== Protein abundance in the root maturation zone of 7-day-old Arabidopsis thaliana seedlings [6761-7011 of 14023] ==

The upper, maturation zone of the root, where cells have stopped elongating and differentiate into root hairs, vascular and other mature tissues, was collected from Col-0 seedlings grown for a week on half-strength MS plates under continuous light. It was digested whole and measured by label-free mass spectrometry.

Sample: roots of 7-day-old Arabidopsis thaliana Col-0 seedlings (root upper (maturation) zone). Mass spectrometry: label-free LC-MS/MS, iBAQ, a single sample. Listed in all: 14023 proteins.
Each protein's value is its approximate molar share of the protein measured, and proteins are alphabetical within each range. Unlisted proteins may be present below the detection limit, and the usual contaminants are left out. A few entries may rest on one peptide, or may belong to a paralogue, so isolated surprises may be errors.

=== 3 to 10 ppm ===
Protein ABA DEFICIENT 4, chloroplastic (ABA4); ABC transporter B family member 24, mitochondrial (ABCB24); ABC transporter C family member 8 (ABCC8); ABC transporter G family member 29 (ABCG29); 1-aminocyclopropane-1-carboxylate synthase 7 (ACS7); Actin-8 (ACT8); Phospholipid-transporting ATPase 10 (ALA10); Probable phospholipid-transporting ATPase 11 (ALA11); ALA-interacting subunit 1 (ALIS1); Acyl-acyl carrier protein thioesterase ATL3, chloroplastic (ALT3); Metacaspase-5 (AMC5); AMSH-like ubiquitin thioesterase 1 (AMSH1); Amino acid transporter ANT1 (ANT1).
ARF2-A; S-adenosyl-L-methionine-dependent methyltransferases superfamily protein (At1g01180); Uncharacterized protein At1g01930 (At1g01930); Uncharacterized calcium-binding protein At1g02270 (At1g02270); C2 and GRAM domain-containing protein At1g03370 (At1g03370); Dymeclin (At1g04200); Probable LRR receptor-like serine/threonine-protein kinase At1g05700 (At1g05700); AT1G07705; Receptor-kinase isolog (At1g10850); (thale cress) hypothetical protein (At1g16520); NADH dehydrogenase [ubiquinone] iron-sulfur protein 8-B, mitochondrial (At1g16700); Galactose oxidase/kelch repeat superfamily protein (At1g18610); AT1G24560.
S-adenosyl-L-methionine-dependent methyltransferases superfamily protein (At1g24735); Lysine histidine transporter-like 6 (At1g25530); (thale cress) hypothetical protein (At1g28510); (thale cress) hypothetical protein (At1g30990); Probable FBD-associated F-box protein At1g32375 (At1g32375); Probable transcription factor At1g44810 (At1g44810); RanBP2-type domain-containing protein (At1g48570); non-specific serine/threonine protein kinase (At1g51790); At1g53180 (At1g53180); DExH-box ATP-dependent RNA helicase DExH7, chloroplastic (At1g58060); F-box/kelch-repeat protein At1g64840 (At1g64840); (thale cress) hypothetical protein (At1g71080); DNA-directed RNA polymerase subunit (At1g75670).
P-loop containing nucleoside triphosphate hydrolases superfamily protein (At2g01460); Phospholipid scramblase (At2g04940); AT2G06010 protein (At2g06010); At2g16405 (At2g16405); (thale cress) hypothetical protein (At2g16660); AT2G17930; Zinc finger FYVE domain protein (At2g25730); 3'-5' exonuclease domain-containing protein / K homology domain-containing protein / KH domain-containing protein (At2g25910); Methyltransferase type 12 domain-containing protein (At2g26200); Uncharacterized protein At2g34460, chloroplastic (At2g34460); Putative chloroplast RNA binding protein (At2g35410); Uncharacterized protein At2g35450 (At2g35450); KH domain-containing protein At2g38610 (At2g38610).
Zinc ion binding protein (At2g44580); Dihydroorotate dehydrogenase (DUF3598) (At2g44760); ARM repeat superfamily protein (At3g02710); AT3g05760/F10A16_5 (At3g05760); Exopolygalacturonase clone GBGA483 (At3g07850); AT3G08670; Defective in cullin neddylation protein (At3g12760); AT3G15480; Glycosyl transferase family 1 domain-containing protein (At3g15940); (thale cress) hypothetical protein (At3g19370); RNA pseudouridine synthase 4, mitochondrial (At3g19440); Pentatricopeptide repeat-containing protein At3g42630 (At3g42630); Initiation factor 4F subunit (DUF1350) (At3g43540).
Uncharacterized protein (At3g45630); SEC14 cytosolic factor family protein / phosphoglyceride transfer family protein (At3g46450); Phosphatidate cytidylyltransferase, mitochondrial (At3g47630); Uncharacterized protein At3g49310 (At3g49310); Ataxin-3 homolog (At3g54130); At3g54290 (At3g54290); AT3g54680/T5N23_40 (At3g54680); RRM domain-containing protein (At3g56510); AT3G62200; Zinc knuckle (CCHC-type) family protein (At3g62330); AT4G00800; Uncharacterized protein AT4g09340 (At4g09340); Uncharacterized protein AT4g10730 (At4g10730).
Uncharacterized protein AT4g13400 (At4g13400); Alpha/beta-Hydrolases superfamily protein (At4g15955); Probable protein phosphatase 2C 55 (At4g16580); Uncharacterized protein (At4g21520); ARM repeat superfamily protein (At4g23540); Methyltransferase-like protein 5 (At4g28830); (thale cress) hypothetical protein (At4g28990); Thioredoxin-like 2-2, chloroplastic (At4g29670); ATP-dependent DNA helicase (At4g30780); NAD(P)-binding domain-containing protein (At4g31530); Uncharacterized protein AT4g32920 (At4g32920); non-specific serine/threonine protein kinase (At4g35500); Alpha/beta-Hydrolases superfamily protein (At4g39955).
PH domain-containing protein (At5g05710); ARM repeat superfamily protein (At5g06120); (thale cress) hypothetical protein (At5g06330); HXXXD-type acyl-transferase family protein (At5g07080); Protein Asterix (At5g07960); AT5G10200; Coiled-coil domain-containing protein SCD2 (At5g13260); AT5g16210/T21H19_130 (At5g16210); PRLI-interacting factor A (At5g19900); glucan endo-1,3-beta-D-glucosidase (At5g20870); non-specific serine/threonine protein kinase (At5g26110); Protein YIP (At5g27490); Bet v I/Major latex protein domain-containing protein (At5g28000).
AT5G35690; Germin-like protein subfamily 1 member 10 (At5g38930); Crooked neck protein, putative / cell cycle protein (At5g41770); Rab-GAP TBC domain-containing protein (At5g41940); Disease resistance protein (TIR-NBS-LRR class) family (At5g45210); (thale cress) hypothetical protein (At5g46620); AT5G48650; polynucleotide adenylyltransferase (At5g53770); AT5G54370; Uncharacterized protein At5g57000 (At5g57000); Phosphoesterase (At5g58200); DNA-directed RNA polymerase III subunit RPC9 (At5g62950); Programmed cell death protein 2 C-terminal domain-containing protein (At5g64830).
Probable alpha-mannosidase At5g66150 (At5g66150); Autophagy-related protein 18f (ATG18F); Autophagy protein 5 (ATG5); AUGMIN subunit 3 (AUG3); AUGMIN subunit 5 (AUG5); Amino acid transporter AVT3C (AVT3C); Bet1-like SNARE 1-2 (BET12); TATA-binding protein-associated factor BTAF1 (BTAF1); Staphylococcal-like nuclease CAN1 (CAN1); CBS domain-containing protein CBSX2, chloroplastic (CBSX2); Endoglucanase 3 (CEL5); CBL-interacting serine/threonine-protein kinase 12 (CIPK12); Casein kinase 1-like protein 5 (CKL5).
GTP 3',8-cyclase, mitochondrial (CNX2); Phosphopantetheine adenylyltransferase (COAD); COBRA-like protein 9 (COBL9); Coronatine-insensitive protein 1 (COI1); Prolycopene isomerase, chloroplastic (CRTISO); Cryptochrome-2 (CRY2); Probable serine/threonine-protein kinase CST (CST); Strigolactones hydrolase CXE15 (CXE15); CYP81K1; Decapping 5-like protein (DCP5-L); Diacylglycerol O-acyltransferase 1 (DGAT1); Diacylglycerol kinase 7 (DGK7); DAR GTPase 3, chloroplastic (DGP3).
Transcription factor-like protein DPA (DPA); Phragmoplastin DRP1B (DRP1B); Protein DETOXIFICATION 47, chloroplastic (DTX47); Protein ENHANCED DISEASE RESISTANCE 2 (EDR2); Protein ELC (ELC); Embryogenesis-like protein (EML); Endonuclease 4 (ENDO4); PX domain-containing protein EREX (EREX); Flavin-containing monooxygenase FMO GS-OX3 (FMOGS-OX3); Filament-like plant protein 1 (FPP1); Probable inactive ATP-dependent zinc metalloprotease FTSHI 5, chloroplastic (FTSHI5); Gibberellin-regulated protein 7 (GASA7); Probable galacturonosyltransferase 3 (GAUT3).
mRNA export factor GLE1 (GLE1); GDP-mannose transporter GONST3 (GONST3); Serine/threonine-protein kinase GRIK1 (GRIK1); Glutathione S-transferase T3 (GSTT3); Phosphoglucan, water dikinase, chloroplastic (GWD3); Protein phosphatase 2C 7 (HAB2); Phosphopantothenoylcysteine decarboxylase (HAL3A); Small RNA 2'-O-methyltransferase (HEN1); Protein HASTY 1 (HST1); Hexokinase-3 (HXK3); IQ domain-containing protein IQM1 (IQM1); Probable beta-1,4-xylosyltransferase IRX9H (IRX9H); Potassium channel KAT3 (KAT3).
K(+) efflux antiporter 1, chloroplastic (KEA1); Long chain acyl-CoA synthetase 3 (LACS3); Protein LIKE COV 1 (LCV1); L-type lectin-domain containing receptor kinase I.9 (LECRK19); Lipid phosphate phosphatase 1 (LPP1); LysM domain-containing GPI-anchored protein 3 (LYM3); Microtubule-associated protein 70-2 (MAP70.2); Methyl-CpG-binding domain-containing protein 1 (MBD1); Calcium uniporter protein 2, mitochondrial (MCU2); Mediator of RNA polymerase II transcription subunit 17 (MED17); Mediator of RNA polymerase II transcription subunit 27 (MED27); Methylesterase 7 (MES7); Septum site-determining protein minD homolog, chloroplastic (MIND1).
MMS19 nucleotide excision repair protein homolog (MMS19); WD-40 repeat-containing protein MSI5 (MSI5); Peptide methionine sulfoxide reductase B1, chloroplastic (MSRB1); Peptide methionine sulfoxide reductase B7 (MSRB7); Metal tolerance protein 9 (MTP9); Metal tolerance protein C4 (MTPC4); NEDD8-specific protease 1 (NEDP1); Protein NETWORKED 1D (NET1D); Nuclear transcription factor Y subunit B-2 (NFYB2); Sodium/hydrogen exchanger 1 (NHX1); Metal transporter Nramp1 (NRAMP1); DNA-directed RNA polymerase V subunit 5A (NRPE5A); 25S rRNA (cytosine-C(5))-methyltransferase NSUN5 (NSUN5).
Organic cation/carnitine transporter 5 (OCT5); Organic cation/carnitine transporter 6 (OCT6); O-fucosyltransferase 36 (OFUT36); Senescence/dehydration-associated protein At4g35985, chloroplastic (P85); Pectin acetylesterase 10 (PAE10); Phenylalanine ammonia-lyase 3 (PAL3); Leucine-rich repeat receptor-like protein kinase PEPR1 (PEPR1); Peroxidase 5 (PER5); Peroxisomal ATPase PEX1 (PEX1); Peroxisome biogenesis protein 19-2 (PEX19-2); Peroxisomal ATPase PEX6 (PEX6); Probable polyol transporter 4 (PLT4); Probable pectinesterase 53 (PME53).
DNA polymerase alpha catalytic subunit (POLA); Protein PHLOEM PROTEIN 2-LIKE A6 (PP2A6); PRA1 family protein E (PRA1E); Transcription factor PRE1 (PRE1); Profilin-3 (PRF3); Plant UBX domain-containing protein 9 (PUX9); Riboflavin biosynthesis protein PYRR, chloroplastic (PYRR); Ras-related protein RABA4c (RABA4C); DNA repair protein RAD50 (RAD50); Protein RALF-like 34 (RALFL34); DEAD-box ATP-dependent RNA helicase 36 (RH36); DNA-directed RNA polymerase subunit alpha (rpoA); Small ribosomal subunit protein bTHXc (RPS31).
Serine/arginine-rich splicing factor RS40 (RS40); Subtilisin-like protease SBT2.5 (SBT2.5); Subtilisin-like protease SBT3.6 (SBT3.6); Serine carboxypeptidase-like 6 (SCPL6); Succinate dehydrogenase [ubiquinone] iron-sulfur subunit 3, mitochondrial (SDH2-3); Exocyst complex component SEC5B (SEC5B); Probable aquaporin SIP2-1 (SIP2-1); sks10; Pre-mRNA-splicing factor SLU7-B (SMP2); SUPPRESSOR OF GAMMA RESPONSE 1 (SOG1); Starch synthase 2, chloroplastic/amyloplastic (SS2); Cysteine--tRNA ligase, chloroplastic/mitochondrial (SYCO); SYTF.
Protein trichome birefringence-like 18 (TBL18); Tubulin-folding cofactor D (TFCD); Receptor-like protein kinase THESEUS 1 (THE1); THO complex subunit 1 (THO1); Mitochondrial import inner membrane translocase subunit TIM14-2 (TIM14-2); Mitochondrial import receptor subunit TOM20-4 (TOM20-4); Serine/threonine-protein kinase TOUSLED (TOUSLED); Probable alpha,alpha-trehalose-phosphate synthase [UDP-forming] 8 (TPS8); V-type proton ATPase subunit d1 (VHA-d1); Myosin-2 (VIII-2); Serine/threonine-protein kinase VPS15 (VPS15); Vacuolar protein sorting-associated protein 35C (VPS35C); Protein WVD2-like 2 (WDL2).
Probable WRKY transcription factor 57 (WRKY57); Extra-large guanine nucleotide-binding protein 3 (XLG3); Probable xyloglucan endotransglucosylase/hydrolase protein 12 (XTH12); Dual specificity protein kinase YAK1 homolog (YAK1).